== Plasma metabolome of high-fat-diet obese male C57BL/6J mice given vehicle injections (1 to 260 of 521) ==

Male C57BL/6J mice made obese on a 60% fat diet received intraperitoneal injections of sterile water as the vehicle control over three days, then their blood plasma was collected. Metabolites were profiled by untargeted UPLC-MS/MS, with identities matched against a library of authenticated standards. These animals are the untreated reference for testing mitochondrial-derived peptides, humanin and SHLP2, which are reported to act as insulin sensitizers.

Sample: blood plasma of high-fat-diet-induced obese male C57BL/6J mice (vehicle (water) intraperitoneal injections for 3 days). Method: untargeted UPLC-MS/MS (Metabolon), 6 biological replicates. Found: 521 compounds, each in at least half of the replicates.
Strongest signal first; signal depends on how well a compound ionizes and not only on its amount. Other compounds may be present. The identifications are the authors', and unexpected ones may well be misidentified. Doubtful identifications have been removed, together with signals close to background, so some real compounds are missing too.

{"compound": "Glutamine", "found_in": "6/6"}
{"compound": "Palmitic acid", "found_in": "6/6"}
{"compound": "PC 18:0_18:2", "found_in": "6/6"}
{"compound": "PC 16:0_18:2", "found_in": "6/6"}
{"compound": "Glucose", "found_in": "6/6"}
{"compound": "Creatine", "found_in": "6/6"}
{"compound": "PC 18:0_20:4", "found_in": "6/6"}
{"compound": "Oleic acid or Vaccenic acid", "found_in": "6/6"}
{"compound": "LPC 16:0", "found_in": "6/6"}
{"compound": "CAR 2:0", "found_in": "6/6"}
{"compound": "PC 16:0_20:4", "found_in": "6/6"}
{"compound": "LPC 18:0", "found_in": "6/6"}
{"compound": "Lysine", "found_in": "6/6"}
{"compound": "PC 16:0_18:1", "found_in": "6/6"}
{"compound": "Arginine", "found_in": "6/6"}
{"compound": "Alanine", "found_in": "6/6"}
{"compound": "Carnitine", "found_in": "6/6"}
{"compound": "Lactic acid", "found_in": "6/6"}
{"compound": "Stearic acid", "found_in": "6/6"}
{"compound": "Linoleic acid", "found_in": "6/6"}
{"compound": "Valine", "found_in": "6/6"}
{"compound": "Phenylalanine", "found_in": "6/6"}
{"compound": "LPC 18:2", "found_in": "6/6"}
{"compound": "Leucine", "found_in": "6/6"}
{"compound": "Taurine", "found_in": "6/6"}
{"compound": "Betaine", "found_in": "6/6"}
{"compound": "Proline", "found_in": "6/6"}
{"compound": "Isoleucine", "found_in": "6/6"}
{"compound": "PC 18:0_18:1", "found_in": "6/6"}
{"compound": "Methionine", "found_in": "6/6"}
{"compound": "Threonine", "found_in": "6/6"}
{"compound": "PC 18:1_18:2", "found_in": "6/6"}
{"compound": "SM 34:1;O2", "found_in": "6/6"}
{"compound": "SM 18:1;O2/24:1 or SM 18:2;O2/24:0", "found_in": "6/6"}
{"compound": "alpha-Tocopherol", "found_in": "6/6"}
{"compound": "Urea", "found_in": "6/6"}
{"compound": "LPC 18:1", "found_in": "6/6"}
{"compound": "Glycerophosphocholine", "found_in": "6/6"}
{"compound": "LPC 20:4", "found_in": "6/6"}
{"compound": "Tryptophan", "found_in": "6/6"}
{"compound": "SM 18:1;O2/22:0", "found_in": "6/6"}
{"compound": "Choline", "found_in": "6/6"}
{"compound": "Citrulline", "found_in": "6/6"}
{"compound": "3-Hydroxybutyric acid", "found_in": "6/6"}
{"compound": "Palmitoleic acid", "found_in": "6/6"}
{"compound": "Tyrosine", "found_in": "6/6"}
{"compound": "Serine", "found_in": "6/6"}
{"compound": "Glutamic acid", "found_in": "6/6"}
{"compound": "PC 18:2_18:2", "found_in": "6/6"}
{"compound": "Ornithine", "found_in": "6/6"}
{"compound": "Citric acid", "found_in": "6/6"}
{"compound": "Creatinine", "found_in": "6/6"}
{"compound": "Arachidonic acid", "found_in": "6/6"}
{"compound": "Glycine", "found_in": "6/6"}
{"compound": "PC 18:2_20:4", "found_in": "6/6"}
{"compound": "Asparagine", "found_in": "6/6"}
{"compound": "Malic acid", "found_in": "6/6"}
{"compound": "Docosahexaenoic acid", "found_in": "6/6"}
{"compound": "Threonic acid", "found_in": "6/6"}
{"compound": "CAR 18:1", "found_in": "6/6"}
{"compound": "SM 42:3;O2", "found_in": "6/6"}
{"compound": "SM 18:1;O2/22:1 or SM 18:2;O2/22:0 or SM 16:1;O2/24:1", "found_in": "6/6"}
{"compound": "PC 16:1_18:2", "found_in": "6/6"}
{"compound": "PC 16:0_16:0", "found_in": "6/6"}
{"compound": "N6,N6,N6-Trimethyllysine", "found_in": "6/6"}
{"compound": "Cholesterol", "found_in": "6/6"}
{"compound": "1-Methylhistidine", "found_in": "6/6"}
{"compound": "DG 18:1_18:2", "found_in": "6/6"}
{"compound": "Sulfate", "found_in": "6/6"}
{"compound": "SM 38:1;O2", "found_in": "6/6"}
{"compound": "SM 18:2;O2/16:0 or SM 18:1;O2/16:1", "found_in": "6/6"}
{"compound": "PE 18:0_20:4", "found_in": "6/6"}
{"compound": "Phosphate", "found_in": "6/6"}
{"compound": "Pipecolic acid", "found_in": "6/6"}
{"compound": "PC 16:0_18:0", "found_in": "6/6"}
{"compound": "CAR 16:0", "found_in": "6/6"}
{"compound": "SM 18:1;O2/24:0", "found_in": "6/6"}
{"compound": "3-Methylhistidine", "found_in": "6/6"}
{"compound": "FA 18:3", "found_in": "6/6"}
{"compound": "PC 16:0_18:3", "found_in": "6/6"}
{"compound": "ADMA or SDMA", "found_in": "6/6"}
{"compound": "trans-4-Hydroxyproline", "found_in": "6/6"}
{"compound": "Succinic acid", "found_in": "6/6"}
{"compound": "Allantoin", "found_in": "6/6"}
{"compound": "Heme", "found_in": "6/6"}
{"compound": "2-Aminobutyric acid", "found_in": "6/6"}
{"compound": "SM 18:1;O2/23:0", "found_in": "6/6"}
{"compound": "Nicotinamide", "found_in": "6/6"}
{"compound": "DG 16:0_18:2", "found_in": "6/6"}
{"compound": "Dimethylglycine", "found_in": "6/6"}
{"compound": "Erythronic acid", "found_in": "6/6"}
{"compound": "SM 18:1;O2/18:0", "found_in": "6/6"}
{"compound": "Acetylglycine", "found_in": "6/6"}
{"compound": "MG 18:2", "found_in": "6/6"}
{"compound": "PC 16:0_16:1", "found_in": "6/6"}
{"compound": "Serotonin", "found_in": "6/6"}
{"compound": "Cysteine-glutathione disulfide", "found_in": "6/6"}
{"compound": "DG 18:2_20:4", "found_in": "6/6"}
{"compound": "PE 18:0_18:2", "found_in": "6/6"}
{"compound": "Mannose", "found_in": "6/6"}
{"compound": "3-Hydroxyisobutyric acid", "found_in": "6/6"}
{"compound": "gamma-Glu-Gln", "found_in": "6/6"}
{"compound": "PI 16:0_20:4", "found_in": "6/6"}
{"compound": "SM 41:2;O2", "found_in": "6/6"}
{"compound": "Aspartic acid", "found_in": "6/6"}
{"compound": "LPE 18:0", "found_in": "6/6"}
{"compound": "Phosphocholine", "found_in": "6/6"}
{"compound": "CAR 18:2", "found_in": "6/6"}
{"compound": "MG 18:1", "found_in": "6/6"}
{"compound": "Spermidine", "found_in": "6/6"}
{"compound": "Cytidine", "found_in": "6/6"}
{"compound": "2-Oxoglutaric acid", "found_in": "6/6"}
{"compound": "LPE 20:4", "found_in": "6/6"}
{"compound": "Deoxycarnitine", "found_in": "6/6"}
{"compound": "DG 18:1_18:1", "found_in": "6/6"}
{"compound": "PE P-18:0/20:4", "found_in": "6/6"}
{"compound": "Histidine", "found_in": "6/6"}
{"compound": "CAR 18:0", "found_in": "6/6"}
{"compound": "Gulonic acid", "found_in": "6/6"}
{"compound": "p-Cresol sulfate", "found_in": "6/6"}
{"compound": "LPC 16:1", "found_in": "6/6"}
{"compound": "FA 22:5", "found_in": "6/6"}
{"compound": "CAR 3:0", "found_in": "6/6"}
{"compound": "1,5-Anhydroglucitol", "found_in": "6/6"}
{"compound": "Deoxycytidine", "found_in": "6/6"}
{"compound": "3-Hydroxy-3-methylglutaric acid", "found_in": "6/6"}
{"compound": "FA 20:2", "found_in": "6/6"}
{"compound": "AMP", "found_in": "6/6"}
{"compound": "FA 20:1", "found_in": "6/6"}
{"compound": "DG 18:2_22:6", "found_in": "6/6"}
{"compound": "SM 39:1;O2", "found_in": "6/6"}
{"compound": "LPE 16:0", "found_in": "6/6"}
{"compound": "SM 18:0;O2/16:0", "found_in": "6/6"}
{"compound": "DG 18:1_20:4", "found_in": "6/6"}
{"compound": "FA 20:3", "found_in": "6/6"}
{"compound": "3-Ureidopropionic acid", "found_in": "6/6"}
{"compound": "3-Hydroxybutyrylcarnitine", "found_in": "6/6"}
{"compound": "FA 14:1", "found_in": "6/6"}
{"compound": "Uric acid", "found_in": "6/6"}
{"compound": "SM 18:1;O2/18:1 or SM 18:2;O2/18:0", "found_in": "6/6"}
{"compound": "Ribonic acid", "found_in": "6/6"}
{"compound": "PC 18:0_18:0", "found_in": "6/6"}
{"compound": "PE 18:1_20:4", "found_in": "6/6"}
{"compound": "Cer 18:1;O2/16:0", "found_in": "6/6"}
{"compound": "PE 16:0_20:4", "found_in": "6/6"}
{"compound": "Phosphoethanolamine", "found_in": "6/6"}
{"compound": "FA 22:4", "found_in": "6/6"}
{"compound": "CAR 16:1", "found_in": "6/6"}
{"compound": "Orotic acid", "found_in": "6/6"}
{"compound": "CAR 14:1", "found_in": "6/6"}
{"compound": "Sarcosine", "found_in": "6/6"}
{"compound": "2-Hydroxyglutaric acid", "found_in": "6/6"}
{"compound": "Anserine", "found_in": "6/6"}
{"compound": "DG 16:0_18:1", "found_in": "6/6"}
{"compound": "Retinol", "found_in": "6/6"}
{"compound": "gamma-Glu-Gly", "found_in": "6/6"}
{"compound": "Glycerophosphoethanolamine", "found_in": "6/6"}
{"compound": "HexCer 18:1;O2/16:0", "found_in": "6/6"}
{"compound": "MG 16:0", "found_in": "6/6"}
{"compound": "SM 18:1;O2/14:0 or SM 16:1;O2/16:0", "found_in": "6/6"}
{"compound": "CAR 14:0", "found_in": "6/6"}
{"compound": "Indoxyl sulfate", "found_in": "6/6"}
{"compound": "N-Acetylserine", "found_in": "6/6"}
{"compound": "PC 18:2_18:3", "found_in": "6/6"}
{"compound": "LPE 18:2", "found_in": "6/6"}
{"compound": "2-Hydroxybutyric acid or 2-Hydroxyisobutyric acid", "found_in": "6/6"}
{"compound": "Phenylacetylglycine", "found_in": "6/6"}
{"compound": "Linoleamide", "found_in": "6/6"}
{"compound": "CAR 4:0", "found_in": "6/6"}
{"compound": "Malonic acid", "found_in": "6/6"}
{"compound": "Glyceric acid", "found_in": "6/6"}
{"compound": "Pantothenic acid", "found_in": "6/6"}
{"compound": "Pyruvic acid", "found_in": "6/6"}
{"compound": "1-Methylhistamine", "found_in": "6/6"}
{"compound": "Uridine", "found_in": "6/6"}
{"compound": "Pro-Hyp", "found_in": "6/6"}
{"compound": "2-Hydroxy-3-methylbutyric acid", "found_in": "6/6"}
{"compound": "PC P-16:0/20:4", "found_in": "6/6"}
{"compound": "EPA", "found_in": "6/6"}
{"compound": "Pyroglutamic acid", "found_in": "6/6"}
{"compound": "3-Methyl-2-oxobutanoic acid", "found_in": "6/6"}
{"compound": "Arachidic acid", "found_in": "6/6"}
{"compound": "Ethylmalonic acid", "found_in": "6/6"}
{"compound": "N-Acetyltryptophan", "found_in": "6/6"}
{"compound": "SM 38:2;O2", "found_in": "6/6"}
{"compound": "DG 18:2_18:2", "found_in": "6/6"}
{"compound": "PI 18:0_20:4", "found_in": "6/6"}
{"compound": "Methionine sulfoxide", "found_in": "6/6"}
{"compound": "SM 35:1;O2", "found_in": "6/6"}
{"compound": "LPC 18:3", "found_in": "6/6"}
{"compound": "PE P-16:0/20:4", "found_in": "6/6"}
{"compound": "Pyroglutamine", "found_in": "6/6"}
{"compound": "Guanidoacetic acid", "found_in": "6/6"}
{"compound": "Homoarginine", "found_in": "6/6"}
{"compound": "Fructose", "found_in": "6/6"}
{"compound": "LPE 18:1", "found_in": "6/6"}
{"compound": "Bilirubin", "found_in": "6/6"}
{"compound": "Kynurenine", "found_in": "6/6"}
{"compound": "gamma-Tocopherol or beta-Tocopherol", "found_in": "6/6"}
{"compound": "N-Acetylaspartic acid", "found_in": "6/6"}
{"compound": "gamma-Glu-Lys", "found_in": "6/6"}
{"compound": "3-Methyl-2-oxovaleric acid", "found_in": "6/6"}
{"compound": "Carnosine", "found_in": "6/6"}
{"compound": "PE P-18:0/18:2", "found_in": "6/6"}
{"compound": "Pyridoxal", "found_in": "6/6"}
{"compound": "Thymidine", "found_in": "6/6"}
{"compound": "Indolelactic acid", "found_in": "6/6"}
{"compound": "DG 18:2_18:3", "found_in": "6/6"}
{"compound": "PC P-16:0/18:2", "found_in": "6/6"}
{"compound": "N-Acetylglutamine", "found_in": "6/6"}
{"compound": "Histamine", "found_in": "6/6"}
{"compound": "Pseudouridine", "found_in": "6/6"}
{"compound": "gamma-Glu-Val", "found_in": "6/6"}
{"compound": "N-Acetylalanine", "found_in": "6/6"}
{"compound": "PE 16:0_18:2", "found_in": "6/6"}
{"compound": "Mead acid", "found_in": "6/6"}
{"compound": "PC P-16:0/16:0", "found_in": "6/6"}
{"compound": "2-Aminoadipic acid", "found_in": "6/6"}
{"compound": "Ketoleucine", "found_in": "6/6"}
{"compound": "N-Monomethylarginine", "found_in": "6/6"}
{"compound": "LPC 24:0", "found_in": "6/6"}
{"compound": "gamma-Glu-Ala", "found_in": "6/6"}
{"compound": "Palmitamide", "found_in": "6/6"}
{"compound": "Glycerol", "found_in": "6/6"}
{"compound": "Trimethylamine N-oxide", "found_in": "6/6"}
{"compound": "DG 18:0_18:2", "found_in": "5/6"}
{"compound": "1-Methylnicotinamide", "found_in": "6/6"}
{"compound": "SM 18:0;O2/22:0", "found_in": "6/6"}
{"compound": "Urocanic acid", "found_in": "6/6"}
{"compound": "Glycerol 3-phosphate", "found_in": "6/6"}
{"compound": "HexCer 18:1;O2/18:0", "found_in": "6/6"}
{"compound": "12-HETE", "found_in": "6/6"}
{"compound": "CAR 12:0", "found_in": "6/6"}
{"compound": "PC P-16:0/18:1", "found_in": "6/6"}
{"compound": "myo-Inositol", "found_in": "6/6"}
{"compound": "PE 16:0_18:1", "found_in": "6/6"}
{"compound": "1-Methylimidazoleacetic acid", "found_in": "6/6"}
{"compound": "Indole-3-acetic acid", "found_in": "6/6"}
{"compound": "FA 19:1", "found_in": "6/6"}
{"compound": "Isobutyrylcarnitine", "found_in": "6/6"}
{"compound": "Oleoyl ethanolamide", "found_in": "6/6"}
{"compound": "Indole-3-propionic acid", "found_in": "6/6"}
{"compound": "PE 18:1_18:2", "found_in": "6/6"}
{"compound": "Deoxyuridine", "found_in": "6/6"}
{"compound": "gamma-Glu-Thr", "found_in": "6/6"}
{"compound": "2-Oxoadipic acid", "found_in": "6/6"}
{"compound": "DG 34:3", "found_in": "6/6"}
{"compound": "Methylmalonic acid", "found_in": "6/6"}
{"compound": "Cer 18:1;O2/18:0", "found_in": "6/6"}
{"compound": "Glutathione disulfide", "found_in": "6/6"}
{"compound": "3-Phosphoglyceric acid", "found_in": "6/6"}
{"compound": "Stearoyl ethanolamide", "found_in": "6/6"}
{"compound": "2,3-Bisphosphoglyceric acid", "found_in": "6/6"}
{"compound": "DG 18:1_18:3", "found_in": "6/6"}
{"compound": "PS 18:0_20:4", "found_in": "6/6"}
{"compound": "CAR 6:0;DC", "found_in": "6/6"}
{"compound": "Galactonic acid", "found_in": "6/6"}
{"compound": "13-HODE or 9-HODE", "found_in": "6/6"}
{"compound": "DG 16:0_20:4", "found_in": "6/6"}
{"compound": "N-Acetyl-1-methylhistidine", "found_in": "6/6"}

The top of the list combines abundant plasma amino acids such as glutamine, lysine and alanine with glucose, creatine, free fatty acids, and phosphatidylcholines and lysophosphatidylcholines carrying 16:0, 18:0, 18:2 and 20:4 chains, as expected of lipoprotein-rich plasma. Acetylcarnitine, free carnitine and 3-hydroxybutyrate are also well represented.